Arg-Tyr

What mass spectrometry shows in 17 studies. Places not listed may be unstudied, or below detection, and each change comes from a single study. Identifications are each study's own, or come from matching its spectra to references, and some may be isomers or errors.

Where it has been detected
- liver (Mus musculus)	2 studies
- feces (Mus musculus)	2 studies
- colon contents (Mus musculus)	2 studies
- intestinal contents (Acrossocheilus fasciatus)	1 study
- fruiting body (Auricularia heimuer)	1 study
- hindgut (Cyprinus carpio)	1 study
- hindgut (Cyprinus carpio with Aeromonas hydrophila)	1 study
- intestinal contents (Cyprinus carpio)	1 study
- liver (Eleutheronema tetradactylum)	1 study
- jejunal contents (Gallus gallus)	1 study
- semen (Homo sapiens)	1 study
- tumor-associated macrophages (Mus musculus)	1 study
- stomach (Mus musculus)	1 study
- rhizome (Paris fargesii)	1 study
- rhizome (Paris forrestii)	1 study
- rhizome (Paris polyphylla var. yunnanensis)	1 study
- liver (Rattus norvegicus)	1 study
- colon (Rattus norvegicus)	1 study

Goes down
- DSS-induced colitis vs healthy, in colonic contents of male C57BL/6 mice: 7.9× (n=8)